# 2-Dimethylamino-6-hydroxypurine

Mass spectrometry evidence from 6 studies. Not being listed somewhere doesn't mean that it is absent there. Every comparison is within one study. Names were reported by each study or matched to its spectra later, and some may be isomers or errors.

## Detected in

* urine (Homo sapiens)	2 studies
* feces (Homo sapiens)	2 studies
* liver (Mus musculus)	1 study
* stomach (Mus musculus)	1 study